== Polar metabolites in mouse liver from a diet and ethanol model of fatty liver disease, HILIC negative ion mode ==

Livers were taken from mice fed a control diet, from mice given a high-fat diet combined with ethanol to model metabolic dysfunction-associated alcohol-related liver disease, and from mice on that regimen that also received a polyphenol-rich extract of the edible medicinal plant Penthorum chinense, whose main constituents include gallic acid and pinocembrin. Dried tissue was extracted with methanol, acetonitrile and water, and polar compounds were separated by hydrophilic interaction chromatography and detected by untargeted mass spectrometry in negative ion mode. The list names the compounds reported across all animals together, without amounts.

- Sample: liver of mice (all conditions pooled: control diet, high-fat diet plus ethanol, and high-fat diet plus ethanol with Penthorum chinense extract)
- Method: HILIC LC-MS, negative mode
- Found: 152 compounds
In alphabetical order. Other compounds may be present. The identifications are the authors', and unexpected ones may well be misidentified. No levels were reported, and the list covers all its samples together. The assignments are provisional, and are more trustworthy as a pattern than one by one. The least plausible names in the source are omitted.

- 1,5-Anhydroglucitol
- 13-HODE
- 2-Aminoadipic acid
- 2-Hydroxy-3-methylbutyric acid
- 2-Hydroxybutyric acid
- 2-Hydroxyglutaric acid
- 2-Oxoadipic acid
- 2-Oxobutanoic acid
- 2-Oxoglutaric acid
- 3-Hydroxybutyric acid
- 3-Hydroxyisovaleric acid
- 3-Methyl-2-oxobutanoic acid
- 3-Phosphoglyceric acid
- 3-Ureidopropionic acid
- 4-Acetamidobutanoic acid
- 4-Hydroxyphenylacetic acid
- 4-Hydroxyproline
- 5-Aminopentanoic acid
- 7-Ketodeoxycholic acid
- 7-Ketolithocholic acid
- Acetylglycine
- Adenosine 3',5'-diphosphate
- Adenylosuccinic acid
- Ala-Ala
- Ala-Asp
- Ala-Gly
- Ala-Ile
- Ala-Phe
- Ala-Thr
- Ala-Val
- Allantoin
- alpha-Linolenic acid
- Arachidonic acid
- Asparagine
- beta-Muricholic acid
- Capric acid
- Caproic acid
- Capryloylglycine
- Carnosine
- Cholesterol sulfate
- Citric acid
- Citrulline
- CMP
- Coenzyme A
- Creatine
- Cystathionine
- Deoxycholic acid
- Deoxyguanosine
- Deoxyinosine
- Deoxyuridine
- Dephospho-CoA
- dGMP
- Dihydroxyacetone phosphate
- Dimethylglycine
- EPA
- Ethyl glucuronide
- FA 20:1
- FA 20:2
- FA 22:4
- FA 22:6
- FAD
- Fumaric acid
- GABA
- gamma-Glu-Gln
- gamma-Glu-Glu
- gamma-Glu-Leu
- Glucose 6-phosphate
- Glucuronic acid
- Glutamic acid
- Glutathione disulfide
- Glyceric acid
- Glycerol 3-phosphate
- Glycocholic acid
- Heptadecanoic acid
- Hexanoylglycine
- Isovalerylglycine
- Ketoleucine
- Kynurenic acid
- Lactic acid
- Lauric acid
- LPE 16:1
- LPE 18:2
- LPI 16:0
- LPI 18:1
- Malic acid
- Maltose
- Mannose 6-phosphate
- Methionine sulfoxide
- myo-Inositol
- Myristic acid
- N-Acetylalanine
- N-Acetylasparagine
- N-Acetylglucosamine
- N-Acetylglutamic acid
- N-Acetylglutamine
- N-Acetylneuraminic acid
- N-Palmitoylglycine
- Nicotinamide
- Oleic acid
- Orotic acid
- Oxalic acid
- Palmitic acid
- Palmitoleic acid
- Pantetheine
- Pantothenic acid
- PE 16:0_18:2
- PE 16:0_20:4
- PE 18:0_20:4
- PE 18:1_20:4
- PE P-16:0/20:4
- PE P-16:0/22:6
- Pentadecanoic acid
- PG 16:0_18:2
- Phe-Asp
- Phe-Leu
- Phe-Val
- Phenylacetic acid
- Phenylacetylglycine
- Phenylalanine
- Phenyllactic acid
- Phenylpyruvic acid
- Phosphate
- PI 18:0_20:4
- Picolinic acid
- Pipecolic acid
- Pro-Ala
- Pro-Gln
- Pro-Ile
- Proline
- Propionic acid
- Pyridoxal
- Pyroglutamic acid
- Pyrophosphate
- Pyruvic acid
- Ribose 1-phosphate
- Ser-Leu
- Stearic acid
- Taurine
- Tauro-beta-muricholic acid
- Taurodeoxycholic acid
- Tauroursodeoxycholic acid
- Thr-Leu
- Threonic acid
- Thymidine
- Thymine
- UDP-glucose
- UDP-N-acetylglucosamine
- UMP
- Uracil
- Val-Ile
- Valine
- Xanthosine

The names span central carbon metabolism (glucose 6-phosphate, 3-phosphoglyceric acid, pyruvic, citric, malic and 2-oxoglutaric acids), free fatty acids, bile acids including the mouse-typical muricholic acids, and many dipeptides and acylglycines. Ethyl glucuronide, a conjugate formed from ethanol, most likely comes from the ethanol-exposed animals, as the list pools all groups. Phenylacetylglycine and 4-hydroxyphenylacetic acid are compounds usually linked to gut microbial metabolism.